**Metabolites detected in whole fourth-instar Bombyx mori larvae (positive ion mode)**

Silkworms of the fluoride-tolerant strain XueSong KD were raised on mulberry leaves soaked in either sodium fluoride solution or distilled water, and whole larvae were collected just before the fourth-instar molt. Each larva was rinsed, frozen and extracted whole, so gut contents are part of the material. Untargeted reverse-phase liquid chromatography with high-resolution mass spectrometry in positive-ion mode was used, and the list pools both feeding groups.

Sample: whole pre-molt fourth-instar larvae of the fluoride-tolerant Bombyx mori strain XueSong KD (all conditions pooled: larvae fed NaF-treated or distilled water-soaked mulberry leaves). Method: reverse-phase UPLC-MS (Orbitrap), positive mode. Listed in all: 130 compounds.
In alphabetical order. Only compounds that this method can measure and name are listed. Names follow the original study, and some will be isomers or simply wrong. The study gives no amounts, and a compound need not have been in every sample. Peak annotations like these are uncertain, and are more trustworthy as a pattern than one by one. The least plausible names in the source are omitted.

- 1-Deoxynojirimycin
- 1-Methyladenosine
- 2-Aminoadipic acid
- 3-Hydroxykynurenine
- 5'-Methylthioadenosine
- Adenosine
- Adenylosuccinic acid
- Ala-Ala
- Ala-Ile
- Ala-Pro
- Alanine
- AMP
- Arg-Ala
- Arg-Gln
- Arg-Pro
- Arg-Ser
- Arginine
- Argininosuccinic acid
- Asn-Ala
- Asn-Pro
- Asn-Thr
- Asn-Val
- Asp-Ala
- Asp-Lys
- Asp-Phe
- Betaine
- CAR 18:0
- CAR 18:1
- CAR 2:0
- CAR 3:0
- CAR 4:0
- Carnitine
- Choline
- Citrulline
- CMP
- Cystathionine
- dAMP
- Deoxycytidine
- GABA
- Glu-Arg
- Glu-Asn
- Glu-Ser
- Glu-Thr
- Glucosamine 6-phosphate
- Glutamine
- Gly-Thr
- Gly-Tyr
- Gly-Val
- Glycerol 3-phosphate
- Glycerophosphocholine
- Glycerophosphoethanolamine
- GMP
- Guanosine
- His-Asn
- His-Gly
- His-His
- His-Leu
- His-Pro
- His-Tyr
- His-Val
- Histamine
- Histidine
- Hypoxanthine
- Ile-Gln
- Ile-Ile
- Ile-Pro
- Ile-Thr
- IMP
- Kynurenine
- Leu-Ala
- Leu-Arg
- Leu-Phe
- Leu-Val
- LPC 18:2
- LPE 16:0
- LPE 18:1
- Lys-Ala
- Lys-Asn
- Lys-Gln
- Lys-Gly
- Lys-Leu
- Lys-Pro
- Lys-Val
- Methionine
- N-Acetylhistamine
- N-Acetylputrescine
- N6,N6,N6-Trimethyllysine
- Nicotinic acid
- NMN
- Ornithine
- Pantothenic acid
- PE 18:3_18:3
- Phe-Arg
- Phe-Lys
- Phe-Pro
- Phenylalanine
- Pro-Ala
- Pro-Asp
- Pro-Glu
- Pro-Gly
- Pro-Ile
- Pro-Thr
- Pyridoxine
- Riboflavin
- Saccharopine
- Ser-Ala
- Ser-Gly
- Ser-Leu
- Ser-Phe
- Ser-Pro
- Ser-Thr
- Ser-Val
- Serine
- Spermidine
- Thiamine
- Thr-Ala
- Thr-Gln
- Thr-Pro
- Thymine
- Trehalose
- Trp-Leu
- Tryptophan
- Tyr-Pro
- Tyramine
- Tyrosine
- Val-Ala
- Val-Gln
- Val-Phe
- Val-Pro
- Val-Val

1-Deoxynojirimycin, an iminosugar glycosidase inhibitor made by mulberry, is listed and is known to be taken up by silkworms from their diet. Many dipeptides appear alongside free amino acids, and the kynurenine pathway intermediates kynurenine and 3-hydroxykynurenine are also listed. Carnitine and short- and long-chain acylcarnitines are also present.